# Metabolites detected in stool of people undergoing hematopoietic stem cell transplantation

Stool was collected from patients with blood cancers receiving autologous or allogeneic hematopoietic stem cell transplantation, at three times: before the conditioning chemotherapy, on the day of transplant or the day after, and two weeks afterwards. Conditioning, antibiotics and immunosuppressive drugs around transplantation strongly disturb the gut microbial community, so fecal metabolites reflect both host and bacterial metabolism. Dried stool was extracted in aqueous methanol and profiled by gas chromatography–mass spectrometry after methoximation and trimethylsilylation. The list names the compounds identified across all time points together.

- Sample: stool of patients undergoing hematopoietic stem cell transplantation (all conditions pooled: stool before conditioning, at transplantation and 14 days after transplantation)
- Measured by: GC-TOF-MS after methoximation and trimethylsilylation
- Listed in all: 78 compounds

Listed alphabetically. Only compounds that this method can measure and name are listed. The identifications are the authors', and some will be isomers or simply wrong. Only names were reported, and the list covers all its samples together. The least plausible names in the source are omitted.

- 2-Hydroxybutyric acid
- 2-Methylbutyric acid
- 3,4-Dihydroxybutyric acid
- 3-Aminoisobutyric acid
- 3-Hydroxyphenylacetic acid
- 4-Hydroxybenzoic acid
- 4-Hydroxyphenylacetic acid
- 4-Hydroxyproline
- 5-Aminopentanoic acid
- Alanine
- Aminomalonic acid
- Aspartic acid
- Benzoic acid
- beta-Alanine
- Cadaverine
- Caproic acid
- Citric acid
- Deoxyinosine
- Desaminotyrosine
- Dihydrocaffeic acid
- Ethanolamine
- Ferulic acid
- Fructose
- GABA
- Galactaric acid
- Gluconic acid
- Glucose
- Glucuronic acid
- Glutamic acid
- Glutamine
- Glutaric acid
- Glyceric acid
- Glycerol
- Glycine
- Glycolic acid
- Hypoxanthine
- Inosine
- Isoleucine
- Lactic acid
- Lauric acid
- Lysine
- Malic acid
- Malonic acid
- Methionine
- Methylamine
- MG 16:0
- Nonanoic acid
- Oleic acid
- Ornithine
- Palmitic acid
- Pantothenic acid
- Phenylacetic acid
- Phenylalanine
- Phenyllactic acid
- Phosphate
- Pinitol
- Proline
- Putrescine
- Pyroglutamic acid
- Pyruvic acid
- Ribonic acid
- Serine
- Sorbitol
- Stearic acid
- Succinic acid
- Threonic acid
- Threonine
- Thymine
- Tryptophan
- Tyramine
- Uracil
- Uric acid
- Urocanic acid
- Valeric acid
- Valine
- Xanthine
- Xylitol
- Xylose

Alongside amino acids, sugars and sugar alcohols, the list holds many products of gut bacterial metabolism, including aromatic acids from amino acid and polyphenol breakdown (phenylacetic, 4-hydroxyphenylacetic, desaminotyrosine and dihydrocaffeic acid), the amines putrescine, cadaverine and tyramine, and branched or straight short- and medium-chain acids such as 2-methylbutyric, valeric and caproic acid. Diet-derived compounds such as pinitol and ferulic acid also appear. Because the method uses dried extracts, the most volatile short-chain fatty acids such as acetate are not captured here, and the list pools samples from before and after transplantation.